## Leaf polar metabolites of Arabidopsis thaliana Col-0 irrigated with 10 mM NaCl compared with no added salt

Arabidopsis thaliana Col-0 plants were grown in soil and irrigated with nutrient solution containing 10 mM NaCl, the first and mildest step of a salt-acclimation scheme. They are compared with plants given the same solution without salt. Rosette leaf polar extracts were profiled by gas chromatography–mass spectrometry, with amounts normalized to fresh weight.

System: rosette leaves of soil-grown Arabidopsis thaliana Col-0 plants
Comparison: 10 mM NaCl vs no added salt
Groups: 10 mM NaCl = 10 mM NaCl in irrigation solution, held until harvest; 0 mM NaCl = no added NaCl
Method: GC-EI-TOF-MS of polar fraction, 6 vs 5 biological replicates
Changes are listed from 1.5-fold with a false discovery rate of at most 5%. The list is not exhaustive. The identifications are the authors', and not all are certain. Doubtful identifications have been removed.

Of 35 compounds tested, none was higher and 1 lower in “10 mM NaCl” than in “0 mM NaCl”.

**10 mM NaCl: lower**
Phosphate [2.1-fold, 6/6 agree, q=0.001]

Phosphate is lower in leaves of plants given 10 mM NaCl. Phosphate measured this way can partly come from breakdown of phosphorylated metabolites during sample preparation.